Title: Metabolites in Prunus mume rootstock roots under a grafted 'Longyan' scion (negative-ion LC-MS)

Scions of the Japanese apricot cultivar 'Longyan' (Prunus mume) were grafted onto one-year-old P. mume rootstock cuttings. This combination gives markedly shorter plants with fewer and shorter internodes than grafting onto peach. Roots were harvested 125 days after grafting and profiled by untargeted reverse-phase LC-MS in negative ion mode.

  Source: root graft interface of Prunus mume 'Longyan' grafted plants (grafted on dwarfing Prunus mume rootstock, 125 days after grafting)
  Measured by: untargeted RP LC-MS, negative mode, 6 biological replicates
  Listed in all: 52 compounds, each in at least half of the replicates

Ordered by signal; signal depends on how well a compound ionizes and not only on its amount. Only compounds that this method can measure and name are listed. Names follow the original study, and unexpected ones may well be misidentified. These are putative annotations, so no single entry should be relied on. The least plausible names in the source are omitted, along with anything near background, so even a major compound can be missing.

  Prulaurasin
  Catechin
  Citric acid
  Procyanidin B2
  Malic acid
  LPA 18:2
  Benzoic acid
  LPA 16:0
  LPI 16:0
  Pentose
  LPA 18:0
  LPG 16:0
  Tryptophan
  LPI 18:3
  Chlorogenic acid
  LPA 18:1
  Aspartic acid
  Amygdalin
  LPG 18:3
  2-Oxobutanoic acid
  Ornithine
  Dihydrokaempferol hexoside
  Gluconolactone
  LPI 18:1
  Neochlorogenic acid
  Threonic acid
  4-Hydroxycinnamic acid
  LPG 18:1
  Pyroglutamic acid
  Protocatechuic acid
  Uridine
  Succinic acid
  LPI 18:0
  Trehalose
  Ferulic acid
  2-Oxoglutaric acid
  Kaempferol 3-O-(4-O-acetyl-6-O-p-coumaroyl)hexoside
  beta-Glucogallin
  Galactopinitol B
  Luteolin
  N-Acetylglutamic acid
  Fructose 1,6-bisphosphate
  2-Isopropylmalic acid
  Rutin
  Shikimic acid
  Oleanolic acid
  Eriodictyol
  AMP
  16-Hydroxyhexadecanoic acid
  UDP-galactose
  Quercitrin
  Malonic acid

Prulaurasin, a Prunus cyanogenic glycoside that may include its epimer prunasin, and catechin dominate the list. Citric acid, procyanidin B2 and malic acid follow. Lysophosphatidic acids and lysophosphatidylinositols are prominent among the lipids.